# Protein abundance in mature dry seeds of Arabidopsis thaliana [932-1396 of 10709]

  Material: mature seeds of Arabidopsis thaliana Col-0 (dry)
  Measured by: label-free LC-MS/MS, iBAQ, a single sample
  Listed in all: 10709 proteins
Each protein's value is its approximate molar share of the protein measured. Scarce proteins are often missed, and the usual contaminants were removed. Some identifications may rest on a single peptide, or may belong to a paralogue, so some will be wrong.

rank,gene,name,amount (ppm)
932,P4H4,Probable prolyl 4-hydroxylase 4,110
933,PER32,Peroxidase 32,110
934,psaC,Photosystem I iron-sulfur center,110
935,At4g02580,"NADH dehydrogenase [ubiquinone] flavoprotein 2, mitochondrial",110
936,At4g34450,Coatomer subunit gamma,110
937,At1g18070,T10F20.8 protein,110
938,RPS2B,Small ribosomal subunit protein uS5y/uS5u/uS5v,110
939,PIMT2,Protein-L-isoaspartate O-methyltransferase 2,110
940,PLC2,Phosphoinositide phospholipase C 2,110
941,ASD1,Alpha-L-arabinofuranosidase 1,110
942,APXS,"L-ascorbate peroxidase S, chloroplastic/mitochondrial",110
943,At4g39130,Uncharacterized protein,110
944,UCR1-1,"Cytochrome b-c1 complex subunit Rieske-1, mitochondrial",110
945,SKU5,Monocopper oxidase-like protein SKU5,110
946,PSAE1,"Photosystem I reaction center subunit IV A, chloroplastic",110
947,At2g15010,Probable thionin-2.3,110
948,SUS2,Sucrose synthase 2,110
949,FQR1,NAD(P)H dehydrogenase (quinone) FQR1,110
950,At5g19140,(thale cress) hypothetical protein,110
951,At1g14810,Semialdehyde dehydrogenase family protein,110
952,CYCLASE3,Cyclase-like protein 3,110
953,NTR2,Thioredoxin reductase 2,110
954,CLPB3,"Chaperone protein ClpB3, chloroplastic",110
955,At2g34250,AT2G34250 protein,110
956,IMPA1,Importin subunit alpha-1,100
957,At4g38220,N-acyl-aliphatic-L-amino acid amidohydrolase,100
958,PYD3,Beta-ureidopropionase,100
959,At4g29120,"Probable 3-hydroxyisobutyrate dehydrogenase-like 1, mitochondrial",100
960,NAP1;2,Nucleosome assembly protein 1;2,100
961,FTSH1,"ATP-dependent zinc metalloprotease FTSH 1, chloroplastic",100
962,At1g33490,E3 ubiquitin-protein ligase,100
963,ACP5,"Acyl carrier protein 5, chloroplastic",100
964,AGO4,Protein argonaute 4,100
965,LTP8,Non-specific lipid-transfer protein 8,100
966,At4g08520,Coatomer subunit zeta-3,100
967,At2g18340,Late embryogenesis abundant domain-containing protein / LEA domain-containing protein,100
968,EXL2,Protein EXORDIUM-like 2,100
969,At4g17830,Acetylornithine deacetylase,100
970,KTI5,Kunitz trypsin inhibitor 5,100
971,At1g48610,Putative DNA-binding protein At1g48610,100
972,PV42A,SNF1-related protein kinase regulatory subunit gamma-like PV42a,100
973,RPN2,Dolichyl-diphosphooligosaccharide--protein glycosyltransferase subunit 2,100
974,CHI1,Chalcone--flavanone isomerase 1,100
975,GDH3,"Glycine cleavage system H protein 3, mitochondrial",100
976,DSEL,Phospholipase A1-IIgamma,100
977,RABE1C,Ras-related protein RABE1c,100
978,HMGS,Hydroxymethylglutaryl-CoA synthase,100
979,CYB,Transmembrane emp24 domain-containing protein p24delta4,100
980,SKS1,Monocopper oxidase-like protein SKS1,100
981,RPL10AB,Large ribosomal subunit protein uL1y,100
982,CIB22,NADH dehydrogenase [ubiquinone] 1 beta subcomplex subunit 9,100
983,At4g03200,Uncharacterized protein At4g03200,100
984,FTSH2,"ATP-dependent zinc metalloprotease FTSH 2, chloroplastic",100
985,At3g58610,"Ketol-acid reductoisomerase, chloroplastic",100
986,OASB,"Cysteine synthase, chloroplastic/chromoplastic",100
987,TSN2,Ribonuclease TUDOR 2,100
988,UBP6,Ubiquitin carboxyl-terminal hydrolase 6,100
989,HIR2,Hypersensitive-induced response protein 2,100
990,HOP2,Hsp70-Hsp90 organizing protein 2,100
991,SDH,Sorbitol dehydrogenase,100
992,At5g66420,AT5g66420/K1F13_7,100
993,PUMP1,Mitochondrial uncoupling protein 1,100
994,PPA6,"Soluble inorganic pyrophosphatase 6, chloroplastic",100
995,TOM40-1,Mitochondrial import receptor subunit TOM40-1,100
996,LAP2,"Leucine aminopeptidase 2, chloroplastic",100
997,FRO1,"NADH dehydrogenase [ubiquinone] iron-sulfur protein 4, mitochondrial",100
998,At2g25950,PITH domain protein (DUF1000),99
999,AT5G22460,,99
1000,At2g35010,"Thioredoxin O1, mitochondrial",99
1001,RANBP1A,Ran-binding protein 1 homolog a,99
1002,ALDH11A3,NADP-dependent glyceraldehyde-3-phosphate dehydrogenase,98
1003,CYP38,"Peptidyl-prolyl cis-trans isomerase CYP38, chloroplastic",98
1004,METK3,S-adenosylmethionine synthase 3,98
1005,TSBtype2,,98
1006,GLO1,Glycolate oxidase 1,98
1007,TOC75-3,"Protein TOC75-3, chloroplastic",98
1008,LTA2,"Dihydrolipoyllysine-residue acetyltransferase component 4 of pyruvate dehydrogenase complex, chloroplastic",98
1009,psaA,Photosystem I P700 chlorophyll a apoprotein A1,98
1010,At2g34740,Probable protein phosphatase 2C 28,98
1011,CYP74A,"Allene oxide synthase, chloroplastic",98
1012,At1g62240,Uncharacterized protein At1g62240,97
1013,At1g29880,"Glycine--tRNA ligase, mitochondrial 1",97
1014,RPN10,26S proteasome non-ATPase regulatory subunit 4 homolog,97
1015,RPP1A,Large ribosomal subunit protein P1w,97
1016,RPS25E,Small ribosomal subunit protein eS25w,97
1017,LCR62,Putative defensin-like protein 170,97
1018,UGT72D1,UDP-glycosyltransferase 72D1,97
1019,EIF4A3,Eukaryotic initiation factor 4A-III homolog,97
1020,PCAP1,Plasma membrane-associated cation-binding protein 1,97
1021,At5g04885,Uncharacterized protein At5g04885,97
1022,NAD9,NADH dehydrogenase [ubiquinone] iron-sulfur protein 3,96
1023,CLPP2,"ATP-dependent Clp protease proteolytic subunit 2, mitochondrial",96
1024,At2g33410,RRM domain-containing protein,96
1025,At2g34040,Apoptosis inhibitory protein 5 (API5),96
1026,MES4,Methylesterase 4,96
1027,PLDDELTA,Phospholipase D delta,96
1028,ARD3,Acireductone dioxygenase 3,95
1029,XK2,Xylulose kinase 2,95
1030,At4g16800,"Probable enoyl-CoA hydratase 2, mitochondrial",95
1031,At3g15290,(thale cress) hypothetical protein,95
1032,CLB,Calcium-dependent lipid-binding protein,94
1033,RPL35B,Large ribosomal subunit protein uL29y,94
1034,ERD7,"Protein EARLY-RESPONSIVE TO DEHYDRATION 7, chloroplastic",94
1035,At1g32220,"Uncharacterized protein At1g32220, chloroplastic",94
1036,BAG7,BAG family molecular chaperone regulator 7,94
1037,MDAR5,"Monodehydroascorbate reductase, chloroplastic/mitochondrial",94
1038,At3g15180,ARM repeat superfamily protein,94
1039,At4g21105,Cytochrome-c oxidase/ electron carrier,94
1040,AHA1,"ATPase 1, plasma membrane-type",94
1041,At3g06530,Uncharacterized protein At3g06530,94
1042,DIM,Delta(24)-sterol reductase,93
1043,GRF2,14-3-3-like protein GF14 omega,93
1044,DDI1,Protein DNA-DAMAGE INDUCIBLE 1,93
1045,ACA8,"Calcium-transporting ATPase 8, plasma membrane-type",93
1046,RPN5A,26S proteasome non-ATPase regulatory subunit 12 homolog A,93
1047,UBP14,Ubiquitin carboxyl-terminal hydrolase 14,93
1048,GRXS15,"Monothiol glutaredoxin-S15, mitochondrial",93
1049,PXG3,Probable peroxygenase 3,93
1050,RPS3AA,Small ribosomal subunit protein eS1z,93
1051,SBP2,Selenium-binding protein 2,92
1052,RH11,DEAD-box ATP-dependent RNA helicase 11,92
1053,At2g20490,H/ACA ribonucleoprotein complex subunit 3-like protein,92
1054,FAHD1,"Oxaloacetate tautomerase FAHD1, mitochondrial",92
1055,GAMMACA3,"Gamma carbonic anhydrase 3, mitochondrial",92
1056,At1g49740,(thale cress) hypothetical protein,92
1057,PPDK,"Pyruvate, phosphate dikinase 1, chloroplastic",92
1058,PDIL2-3,Protein disulfide-isomerase 2-3,91
1059,At2g21620,(thale cress) hypothetical protein,91
1060,NIFS1,"Cysteine desulfurase, mitochondrial",91
1061,GSTU16,Glutathione S-transferase U16,90
1062,AT1G03230,,90
1063,UGT91A1,UDP-glycosyltransferase 91A1,90
1064,ATS3B,Embryo-specific protein ATS3B,90
1065,PER17,Peroxidase 17,90
1066,GLYR1,Glyoxylate/succinic semialdehyde reductase 1,90
1067,GRXC4,Glutaredoxin-C4,90
1068,TMK3,Receptor-like kinase TMK3,90
1069,CYS1,Cysteine proteinase inhibitor 1,90
1070,IMPA2,Importin subunit alpha-2,90
1071,TRX5,Thioredoxin H5,90
1072,NIT3,Nitrilase 3,90
1073,AT4G16450,,89
1074,SYNC1,"Asparagine--tRNA ligase, cytoplasmic 1",89
1075,GRF6,14-3-3-like protein G-BOX factor 14 lambda,89
1076,GOLS2,Galactinol synthase 2,89
1077,SMD1B,Small nuclear ribonucleoprotein SmD1b,89
1078,ATOZI1,,89
1079,FIP1,GEM-like protein 1,89
1080,At3g09350,Fes1A,89
1081,CCT8,T-complex protein 1 subunit theta,89
1082,ASN1,Asparagine synthetase [glutamine-hydrolyzing] 1,88
1083,AKR4C8,Aldo-keto reductase family 4 member C8,88
1084,RPS3A,Small ribosomal subunit protein uS3z,88
1085,SR34,Serine/arginine-rich-splicing factor SR34,88
1086,MSI4,WD-40 repeat-containing protein MSI4,88
1087,At5g36100,Transmembrane protein,88
1088,At2g40660,"Nucleic acid-binding, OB-fold-like protein",88
1089,UEV1C,Ubiquitin-conjugating enzyme E2 variant 1C,87
1090,RAD23C,Ubiquitin receptor RAD23c,87
1091,GSTU5,Glutathione S-transferase U5,87
1092,OSCA3.1,Hyperosmolality-gated Ca2+ permeable channel 3.1,87
1093,CCT6B,T-complex protein 1 subunit zeta 2,87
1094,At2g19940,"Probable N-acetyl-gamma-glutamyl-phosphate reductase, chloroplastic",87
1095,AED3,Aspartyl protease AED3,87
1096,TBL1,Protein trichome birefringence-like 1,87
1097,PMD2,Peroxisomal and mitochondrial division factor 2,87
1098,RER4,"Protein RETICULATA-RELATED 4, chloroplastic",87
1099,THFS,Formate--tetrahydrofolate ligase,87
1100,HIR4,Hypersensitive-induced response protein 4,87
1101,At3g03100,Probable NADH dehydrogenase [ubiquinone] 1 alpha subcomplex subunit 12,87
1102,EBM,Mannosylglycoprotein endo-beta-mannosidase,86
1103,HOP3,Hsp70-Hsp90 organizing protein 3,86
1104,TIF3E1,Eukaryotic translation initiation factor 3 subunit E,86
1105,At4g00295,Fringe-like protein,86
1106,GNAT8,GCN5-related N-acetyltransferase 8,86
1107,AKR2B,Ankyrin repeat domain-containing protein 2B,86
1108,RPN12A,26S proteasome non-ATPase regulatory subunit 8 homolog A,86
1109,At4g11040,Probable protein phosphatase 2C 54,86
1110,At1g03030,(thale cress) hypothetical protein,85
1111,RPN3A,26S proteasome non-ATPase regulatory subunit 3 homolog A,85
1112,SDH2-3,"Succinate dehydrogenase [ubiquinone] iron-sulfur subunit 3, mitochondrial",85
1113,At3g14920,Peptide N-acetyl-beta-D-glucosaminyl asparaginase amidase A N-terminal domain-containing protein,85
1114,EIF6-2,Eukaryotic translation initiation factor 6-2,85
1115,RPT5A,26S proteasome regulatory subunit 6A homolog A,85
1116,At3g57890,TBCC domain-containing protein 1,85
1117,NAD7,NADH dehydrogenase [ubiquinone] iron-sulfur protein 2,85
1118,At3g02480,Stress-induced protein KIN2-like,85
1119,At5g16400,"Thioredoxin F2, chloroplastic",85
1120,At1g22430,Alcohol dehydrogenase-like 1,85
1121,At2g21530,At2g21530,84
1122,ACT1,,84
1123,AT5G25757,,84
1124,TIF3B1,Eukaryotic translation initiation factor 3 subunit B,84
1125,At1g71691,GDSL esterase/lipase At1g71691,84
1126,At3g15360,"Thioredoxin M4, chloroplastic",84
1127,EMB3003,"Dihydrolipoyllysine-residue acetyltransferase component 5 of pyruvate dehydrogenase complex, chloroplastic",83
1128,TUBA3,,83
1129,At5g44360,Berberine bridge enzyme-like 23,83
1130,SCPL35,Serine carboxypeptidase-like 35,83
1131,PAB8,Polyadenylate-binding protein 8,83
1132,SKIP11,F-box/kelch-repeat protein SKIP11,83
1133,HP30-1,Chloroplastic import inner membrane translocase subunit HP30-1,83
1134,At5g26710,"Glutamate--tRNA ligase, cytoplasmic",83
1135,RPP2C,Large ribosomal subunit protein P2x,83
1136,PCK1,Phosphoenolpyruvate carboxykinase (ATP) 1,83
1137,At2g46540,At2g46540/F11C10.23,83
1138,SWI3C,SWI/SNF complex subunit SWI3C,83
1139,FKBP15-2,Peptidyl-prolyl cis-trans isomerase FKBP15-2,82
1140,At1g21680,DPP6 N-terminal domain-like protein,82
1141,GAMMACA1,"Gamma carbonic anhydrase 1, mitochondrial",82
1142,At4g25900,glucose-6-phosphate 1-epimerase,82
1143,At2g25970,K Homology domain-containing protein,82
1144,CDA1,Cytidine deaminase 1,82
1145,RPS19C,Small ribosomal subunit protein eS19x,82
1146,HSP70-17,Heat shock 70 kDa protein 17,82
1147,PBP1,PYK10-binding protein 1,82
1148,At2g26210,Uncharacterized protein At2g26210,82
1149,THRRS,"Threonine--tRNA ligase, mitochondrial 1",81
1150,TMN12,Transmembrane 9 superfamily member 12,81
1151,At5g18540,E3 ubiquitin-protein ligase,81
1152,At2g16460,Uncharacterized protein,81
1153,TAAC,"Thylakoid ADP,ATP carrier protein, chloroplastic",81
1154,PHB6,"Prohibitin-6, mitochondrial",81
1155,TIF3C1,Eukaryotic translation initiation factor 3 subunit C,81
1156,FLA15,Fasciclin-like arabinogalactan protein 15,81
1157,EMB1467,"NADH dehydrogenase [ubiquinone] iron-sulfur protein 1, mitochondrial",81
1158,At5g03820,GDSL esterase/lipase At5g03820,81
1159,ACX3,"Acyl-coenzyme A oxidase 3, peroxisomal",81
1160,At4g02340,soluble epoxide hydrolase,81
1161,KDSB,"3-deoxy-manno-octulosonate cytidylyltransferase, mitochondrial",80
1162,At1g09490,NAD-dependent epimerase/dehydratase domain-containing protein,80
1163,AKR2A,Ankyrin repeat domain-containing protein 2A,80
1164,PBD1,Proteasome subunit beta type-2-A,80
1165,At1g29040,50S ribosomal protein L34,80
1166,DHAR3,"Glutathione S-transferase DHAR3, chloroplastic",80
1167,OEP24B,"Outer envelope pore protein 24B, chloroplastic",80
1168,SPP2,Probable sucrose-phosphatase 2,80
1169,APG,GDSL esterase/lipase APG,80
1170,TIM9,Mitochondrial import inner membrane translocase subunit TIM9,80
1171,APUM3,Pumilio homolog 3,80
1172,IPS2,Inositol-3-phosphate synthase isozyme 2,79
1173,HSP15.7,"15.7 kDa heat shock protein, peroxisomal",79
1174,EXPA15,Expansin-A15,79
1175,RPL5B,Large ribosomal subunit protein uL18y,79
1176,HON4,,79
1177,BCE2,"Lipoamide acyltransferase component of branched-chain alpha-keto acid dehydrogenase complex, mitochondrial",79
1178,At5g47330,Uncharacterized protein,78
1179,IVD,"Isovaleryl-CoA dehydrogenase, mitochondrial",78
1180,EXL4,Protein EXORDIUM-like 4,78
1181,RGP1,UDP-arabinopyranose mutase 1,78
1182,MVD1,"Diphosphomevalonate decarboxylase MVD1, peroxisomal",78
1183,BGLU40,Beta-glucosidase 40,78
1184,RPI3,"Probable ribose-5-phosphate isomerase 3, chloroplastic",78
1185,PER23,Peroxidase 23,78
1186,FAX3,"Protein FATTY ACID EXPORT 3, chloroplastic",78
1187,KO,"Ent-kaurene oxidase, chloroplastic",78
1188,At1g06760,Histone H1.1,78
1189,QCR9,"Cytochrome b-c1 complex subunit 9, mitochondrial",77
1190,LGALDH,L-galactose dehydrogenase,77
1191,At2g23540,GDSL esterase/lipase At2g23540,77
1192,HMGB5,High mobility group B protein 5,77
1193,CYC1-2,"Cytochrome c1 2, heme protein, mitochondrial",77
1194,At1g22510,E3 ubiquitin-protein ligase RNF170,77
1195,PER3,Peroxidase 3,77
1196,RDL4,Probable cysteine protease RDL4,77
1197,RPS27AB,Ubiquitin-ribosomal protein eS31y fusion protein,77
1198,At2g25280,Protein MEMO1,77
1199,DCD,"Bifunctional D-cysteine desulfhydrase/1-aminocyclopropane-1-carboxylate deaminase, mitochondrial",77
1200,At4g15390,HSR201 like protein,77
1201,RPL19A,Large ribosomal subunit protein eL19x,77
1202,At1g07040,"2-oxoadipate dioxygenase/decarboxylase, chloroplastic",76
1203,CP31B,"RNA-binding protein CP31B, chloroplastic",76
1204,MES6,Putative methylesterase 6,76
1205,GULLO2,L-gulonolactone oxidase 2,76
1206,PAB4,Polyadenylate-binding protein 4,76
1207,CBSX1,"CBS domain-containing protein CBSX1, chloroplastic",76
1208,GET3B,ATPase GET3B,76
1209,TS1,"Threonine synthase 1, chloroplastic",76
1210,At3g12260,NADH dehydrogenase [ubiquinone] 1 alpha subcomplex subunit 6,76
1211,FIB1,rRNA 2'-O-methyltransferase fibrillarin 1,76
1212,CCOAOMT1,Caffeoyl-CoA O-methyltransferase 1,76
1213,ADG2,"Glucose-1-phosphate adenylyltransferase large subunit 1, chloroplastic",76
1214,BXL6,Probable beta-D-xylosidase 6,76
1215,PATL3,Patellin-3,76
1216,CCT1,T-complex protein 1 subunit alpha,75
1217,AT3G07480,,75
1218,RPN6,26S proteasome non-ATPase regulatory subunit 11 homolog,75
1219,UBC4,Ubiquitin-conjugating enzyme E2 4,75
1220,HGO,"Homogentisate 1,2-dioxygenase",75
1221,At4g20830,Berberine bridge enzyme-like 19,75
1222,At3g63040,(thale cress) hypothetical protein,75
1223,RGP3,UDP-arabinopyranose mutase 3,75
1224,NRP1,NAP1-related protein 1,75
1225,GAL1,Galactokinase,75
1226,At1g62640,"Beta-ketoacyl-[acyl-carrier-protein] synthase III, chloroplastic",75
1227,RALFL34,Protein RALF-like 34,75
1228,TPT,"Triose phosphate/phosphate translocator TPT, chloroplastic",74
1229,At5g08530,"NADH dehydrogenase [ubiquinone] flavoprotein 1, mitochondrial",74
1230,HSBP,Heat shock factor-binding protein,74
1231,PAP13,"Probable plastid-lipid-associated protein 13, chloroplastic",74
1232,RANBP1C,Ran-binding protein 1 homolog c,74
1233,At3g44330,Nicalin,74
1234,At2g03510,Expressed protein,74
1235,HS1,Stress-response A/B barrel domain-containing protein HS1,74
1236,At5g34940,Heparanase-like protein 3,74
1237,FLXL1,Protein FLX-like 1,74
1238,CML50,Probable calcium-binding protein CML50,74
1239,ILR1,IAA-amino acid hydrolase ILR1,74
1240,At1g62060,UPF0540 protein At1g62060,74
1241,VPS26B,Vacuolar protein sorting-associated protein 26B,73
1242,At5g45160,Protein ROOT HAIR DEFECTIVE 3 homolog 2,73
1243,IBI1,"Aspartate--tRNA ligase 2, cytoplasmic",73
1244,NFYC9,Nuclear transcription factor Y subunit C-9,73
1245,MRF1,MA3 DOMAIN-CONTAINING TRANSLATION REGULATORY FACTOR 1,73
1246,At3g04200,Germin-like protein subfamily 1 member 6,73
1247,RGP5,Probable UDP-arabinopyranose mutase 5,73
1248,SBP1,Selenium-binding protein 1,73
1249,PSBQ2,"Oxygen-evolving enhancer protein 3-2, chloroplastic",73
1250,CWINV1,"Beta-fructofuranosidase, insoluble isoenzyme CWINV1",73
1251,NUCL1,Nucleolin 1,73
1252,LSM2,Sm-like protein LSM2,73
1253,PEX11E,Peroxisomal membrane protein 11E,73
1254,PER13,Peroxidase 13,73
1255,LHCB6,,73
1256,PMEI6,Pectinesterase inhibitor 6,73
1257,GSTF8,"Glutathione S-transferase F8, chloroplastic",73
1258,SCPL20,Serine carboxypeptidase-like 20,73
1259,At3g62120,"Proline--tRNA ligase, cytoplasmic",72
1260,CYP18-2,Peptidyl-prolyl cis-trans isomerase CYP18-2,72
1261,PRA1B1,PRA1 family protein B1,72
1262,BGLU18,Beta-D-glucopyranosyl abscisate beta-glucosidase,72
1263,DAP,"LL-diaminopimelate aminotransferase, chloroplastic",72
1264,GAPA2,"Glyceraldehyde-3-phosphate dehydrogenase GAPA2, chloroplastic",72
1265,VPS29,Vacuolar protein sorting-associated protein 29,72
1266,At5g13560,At5g13560,72
1267,LTP3,Non-specific lipid-transfer protein 3,72
1268,At1g63290,Ribulose-phosphate 3-epimerase,72
1269,GSTF10,Glutathione S-transferase F10,72
1270,DPE2,4-alpha-glucanotransferase DPE2,71
1271,HPR,"Glycerate dehydrogenase HPR, peroxisomal",71
1272,At3g16220,Uncharacterized protein At3g16220,71
1273,PIMT1,Protein-L-isoaspartate O-methyltransferase 1,71
1274,DJ1B,Protein DJ-1 homolog B,71
1275,SRC2,Protein SRC2 homolog,71
1276,At5g58490,NAD-dependent epimerase/dehydratase domain-containing protein,71
1277,GLY3,"Persulfide dioxygenase ETHE1 homolog, mitochondrial",71
1278,VDAC4,Mitochondrial outer membrane protein porin 4,71
1279,At1g15270,Uncharacterized protein At1g15270,71
1280,OASC,"Cysteine synthase, mitochondrial",71
1281,At3g11400,Eukaryotic translation initiation factor 3 subunit like protein,71
1282,At3g13930,"Dihydrolipoyllysine-residue acetyltransferase component 2 of pyruvate dehydrogenase complex, mitochondrial",71
1283,At3g02730,"Thioredoxin F1, chloroplastic",71
1284,At2g28790,Pathogenesis-related thaumatin superfamily protein,71
1285,VPS32.2,Vacuolar protein sorting-associated protein 32 homolog 2,71
1286,CAC3,"Acetyl-coenzyme A carboxylase carboxyl transferase subunit alpha, chloroplastic",70
1287,At1g64330,At1g64330,70
1288,At1g52510,(thale cress) hypothetical protein,70
1289,CAS,"Calcium sensing receptor, chloroplastic",70
1290,IDH5,"Isocitrate dehydrogenase [NAD] catalytic subunit 5, mitochondrial",70
1291,PGMP,"Phosphoglucomutase, chloroplastic",70
1292,THF1,"Protein THYLAKOID FORMATION 1, chloroplastic",70
1293,At1g30700,Berberine bridge enzyme-like 8,70
1294,GSTZ1,Glutathione S-transferase Z1,70
1295,CYP71B37,Cytochrome P450 71B37,70
1296,TOM20-2,Mitochondrial import receptor subunit TOM20-2,70
1297,psaB,Photosystem I P700 chlorophyll a apoprotein A2,70
1298,HPR3,Glyoxylate/hydroxypyruvate reductase HPR3,70
1299,BXL3,Beta-D-xylosidase 3,70
1300,IIL1,"3-isopropylmalate dehydratase large subunit, chloroplastic",69
1301,At1g08530,Chitinase-like protein,69
1302,CSE,Caffeoylshikimate esterase,69
1303,CYP19-4,Peptidyl-prolyl cis-trans isomerase CYP19-4,69
1304,At3g62360,Uncharacterized protein At3g62360,69
1305,SRP19,Signal recognition particle 19 kDa protein,69
1306,PREP1,"Presequence protease 1, chloroplastic/mitochondrial",69
1307,RPS14A,Small ribosomal subunit protein uS11z,69
1308,PAP29,Probable inactive purple acid phosphatase 29,69
1309,BIP1,Heat shock 70 kDa protein BIP1,69
1310,PAP9,"Probable plastid-lipid-associated protein 9, chloroplastic",69
1311,LTPG22,Non-specific lipid transfer protein GPI-anchored 22,69
1312,GRF9,14-3-3-like protein GF14 mu,68
1313,RPL34B,Large ribosomal subunit protein eL34y,68
1314,RPN8A,26S proteasome non-ATPase regulatory subunit 7 homolog A,68
1315,At3g08030,Uncharacterized protein At3g08030,68
1316,At2g34160,Uncharacterized protein At2g34160,68
1317,At2g32520,Alpha/beta-Hydrolases superfamily protein,68
1318,At3g07090,AT3G07090 protein,68
1319,Mge2,"GrpE protein homolog 2, mitochondrial",68
1320,CSY1,"Citrate synthase 1, peroxisomal",68
1321,At2g26230,Uricase,68
1322,At5g17000,2-alkenal reductase [NAD(P)(+)],68
1323,ARGAH1,"Arginase 1, mitochondrial",68
1324,OEP37,"Outer envelope pore protein 37, chloroplastic",68
1325,At3g02740,Peptidase A1 domain-containing protein,68
1326,UBP13,Ubiquitin C-terminal hydrolase 13,67
1327,RBP45A,Polyadenylate-binding protein RBP45A,67
1328,VSR1,Vacuolar-sorting receptor 1,67
1329,RPL19C,Large ribosomal subunit protein eL19y,67
1330,VTE3,"2-methyl-6-phytyl-1,4-hydroquinone methyltransferase, chloroplastic",67
1331,METK4,S-adenosylmethionine synthase 4,67
1332,UBL5,Ubiquitin-like protein 5,67
1333,IPMS2,"2-isopropylmalate synthase 2, chloroplastic",67
1334,At2g38710,Uncharacterized protein At2g38710,67
1335,ATTI4,Defensin-like protein 196,67
1336,CFBP1,"Fructose-1,6-bisphosphatase 1, chloroplastic",66
1337,AT4G11990,,66
1338,DRP1A,Phragmoplastin DRP1A,66
1339,CCT2,T-complex protein 1 subunit beta,66
1340,RH38,DEAD-box ATP-dependent RNA helicase 38,66
1341,GLN1-2,Glutamine synthetase cytosolic isozyme 1-2,66
1342,HPAT1,Hydroxyproline O-arabinosyltransferase 1,66
1343,LFNR2,"Ferredoxin--NADP reductase, leaf isozyme 2, chloroplastic",66
1344,HAT,Zinc finger BED domain-containing protein DAYSLEEPER,66
1345,At3g61260,Uncharacterized protein At3g61260,66
1346,ALATS,Alanine--tRNA ligase,66
1347,PYRE-F,Uridine 5'-monophosphate synthase,66
1348,At2g38465,Expressed protein,66
1349,UGE3,Bifunctional UDP-glucose 4-epimerase and UDP-xylose 4-epimerase 3,66
1350,HCF136,"Photosystem II stability/assembly factor HCF136, chloroplastic",66
1351,At5g14590,"Isocitrate dehydrogenase [NADP], chloroplastic/mitochondrial",66
1352,At5g63680,Pyruvate kinase,66
1353,UGE5,UDP-glucose 4-epimerase 5,66
1354,HMGB1,High mobility group B protein 1,65
1355,At1g78830,EP1-like glycoprotein 2,65
1356,HCAR,"7-hydroxymethyl chlorophyll a reductase, chloroplastic",65
1357,CBR1,NADH--cytochrome b5 reductase 1,65
1358,DBP,Remorin,65
1359,ALDH2C4,Aldehyde dehydrogenase family 2 member C4,65
1360,CCT4,T-complex protein 1 subunit delta,65
1361,At2g21720,ArgH (DUF639),65
1362,UBC36,Ubiquitin-conjugating enzyme E2 36,65
1363,At1g21440,At1g21440,65
1364,NRPB11,"DNA-directed RNA polymerases II, IV and V subunit 11",65
1365,CLH1,Chlorophyllase-1,65
1366,At1g26690,Transmembrane emp24 domain-containing protein p24delta9,65
1367,PSAF,"Photosystem I reaction center subunit III, chloroplastic",64
1368,At2g40570,At2g40570,64
1369,ILL4,IAA-amino acid hydrolase ILR1-like 4,64
1370,MDH2,"Malate dehydrogenase 2, cytoplasmic",64
1371,EMB1241,,64
1372,DJ1D,Protein DJ-1 homolog D,64
1373,PDF1,Protodermal factor 1,64
1374,At1g26550,Peptidyl-prolyl cis-trans isomerase,64
1375,SDR3c,Short-chain dehydrogenase reductase 3c,64
1376,LSM3B,Sm-like protein LSM3B,64
1377,At5g05670,Signal recognition particle receptor subunit beta,64
1378,AKHSDH2,"Bifunctional aspartokinase/homoserine dehydrogenase 2, chloroplastic",63
1379,PTP1,Protein-tyrosine-phosphatase PTP1,63
1380,F3H,"Naringenin,2-oxoglutarate 3-dioxygenase",63
1381,SKD1,Protein SUPPRESSOR OF K(+) TRANSPORT GROWTH DEFECT 1,63
1382,TRX4,Thioredoxin H4,63
1383,PAA1,Proteasome subunit alpha type-6-A,63
1384,G6PD6,"Glucose-6-phosphate 1-dehydrogenase 6, cytoplasmic",63
1385,NADP-ME2,NADP-dependent malic enzyme 2,63
1386,ABCE2,ABC transporter E family member 2,63
1387,CUTA,"Protein CutA, chloroplastic",63
1388,UGE1,Bifunctional UDP-glucose 4-epimerase and UDP-xylose 4-epimerase 1,63
1389,PAO,"Pheophorbide a oxygenase, chloroplastic",63
1390,OBL1,Triacylglycerol lipase OBL1,63
1391,At2g33845,Expressed protein,63
1392,SUS1,Sucrose synthase 1,63
1393,TIM10,Mitochondrial import inner membrane translocase subunit TIM10,63
1394,UGT79B6,UDP-glycosyltransferase 79B6,63
1395,UGP2,UTP--glucose-1-phosphate uridylyltransferase 2,63
1396,At5g04000,Uncharacterized protein F8F6_210,63